Polar metabolites in mature pig milk (Sus scrofa), negative ion mode

Milk from sows supplied by a Chinese pig producer was collected at least two weeks after farrowing and extracted with cold organic solvent. Extracts were analysed by hydrophilic interaction chromatography and high-resolution mass spectrometry in negative ion mode, which suits acidic sugars, nucleotides and organic acids.

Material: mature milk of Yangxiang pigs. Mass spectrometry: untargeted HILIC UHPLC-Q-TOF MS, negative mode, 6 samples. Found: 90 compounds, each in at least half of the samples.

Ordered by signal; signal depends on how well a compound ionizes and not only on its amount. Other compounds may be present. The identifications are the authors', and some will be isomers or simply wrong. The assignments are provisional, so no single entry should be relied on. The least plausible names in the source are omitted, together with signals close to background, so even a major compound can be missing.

6'-Sialyllactose
Uridine
Citric acid
Hypoxanthine
Glycerophosphoethanolamine
UMP
UDP-glucose
Gluconic acid
UDP-N-acetylglucosamine
Oleic acid
Dehydroascorbic acid
Allantoin
Palmitic acid
Inosine
Taurine
Stearic acid
Malic acid
Palmitoleic acid
Arachidonic acid
N-Acetylneuraminic acid
cis-Aconitic acid
Isoleucine
Glycerol 3-phosphate
3'-Galactosyllactose
Xanthine
Galactose 1-phosphate
Ketoleucine
Phosphoethanolamine
GDP-fucose
Benzoic acid
Indoxyl sulfate
6'-Sialyl-N-acetyllactosamine
Orotic acid
4-Pyridoxic acid
LPE 18:1
Cholesterol sulfate
Galactose
PS 16:0_18:1
CMP-N-acetylneuraminic acid
LPE 18:2
PC 34:2
GMP
PE P-16:0/20:4
UDP-glucuronic acid
PC 36:3
Fucose
PE 36:3
Pseudouridine
PI 38:4
Pentadecanoic acid
PC 36:4
PE 38:5
CDP-ethanolamine
Ascorbic acid
Deoxyinosine
PS 18:0_18:2
N2,N2-Dimethylguanosine
Riboflavin
Valine
Serine
Proline
PE 36:2
IMP
PE 36:4
PI 36:2
PI 16:0_18:1
N-Acetylglutamic acid
PE 34:2
PI 38:5
2-Phosphoglyceric acid
LPE 16:0
Hypotaurine
LPC 18:0
Hydroxyphenyllactic acid
PC 34:3
N-Acetylglucosamine
Pyridoxal
FA 13:0
Deoxycytidine
Dihydroxyacetone phosphate
PE 34:1
Arachidic acid
Azelaic acid
PS 18:0_20:4
PE 34:3
Ornithine
FA 24:1
3-Hydroxyoctanoic acid
Isobutyrylglycine
PC 32:2

6'-Sialyllactose, an acidic milk oligosaccharide, is among the strongest signals alongside uridine, and free N-acetylneuraminic acid and CMP-N-acetylneuraminic acid, the activated sialic acid donor, are also detected. Purine breakdown products (hypoxanthine, inosine, allantoin) and UMP are prominent, and xanthine is also detected. Ranks reflect ionization as well as abundance.